== Polar metabolites in shoots of the coastal legume Lotus creticus under long-term NaCl stress versus no added salt ==

Lotus creticus is a legume adapted to highly saline coastal habitats, unlike related forage species of the same genus. Seedlings were grown in soil, and from day 8 the irrigation solution was raised stepwise to 50, 100 and finally 150 mM NaCl at 4-day intervals, while controls received no added salt. After 32 days, whole shoots (leaves, petioles and stems, without cotyledons) from vegetative, non-nodulated plants were harvested mid-light period. Polar extracts were derivatized and profiled by gas chromatography–mass spectrometry.

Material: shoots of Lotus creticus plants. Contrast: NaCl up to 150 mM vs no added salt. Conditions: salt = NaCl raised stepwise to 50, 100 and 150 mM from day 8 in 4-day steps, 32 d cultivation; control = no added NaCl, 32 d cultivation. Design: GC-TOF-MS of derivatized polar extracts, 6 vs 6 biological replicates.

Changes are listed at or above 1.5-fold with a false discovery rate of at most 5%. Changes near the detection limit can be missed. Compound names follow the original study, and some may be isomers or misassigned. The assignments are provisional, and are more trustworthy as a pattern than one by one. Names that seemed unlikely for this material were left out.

Of 43 compounds compared, 6 were higher and 2 lower in “salt” than in “control”.

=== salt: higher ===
• Asparagine	9.9-fold, 6/6 agree, q=0.005
• Glycerophosphoglycerol	4.3-fold, 6/6 agree, q=0.0003
• Glutamic acid	4.2-fold, 6/6 agree, q=0.005
• Proline	4.1-fold, 6/6 agree, q=0.02
• myo-Inositol	1.8-fold, 6/6 agree, q=0.0005
• Methyl glucoside	1.6-fold, 6/6 agree, q=0.001

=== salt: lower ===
• Putrescine	2-fold, 6/6 agree, q=0.01
• Gulonic acid	1.6-fold, 6/6 agree, q=0.02

Amino acids accumulated with salt: the nitrogen-rich asparagine rose about tenfold, and proline, a well-known compatible solute, rose about fourfold together with glutamic acid. The polyol myo-inositol also rose, while putrescine fell. Each sample pools several plants, so the values reflect shoot-level averages rather than individual organs.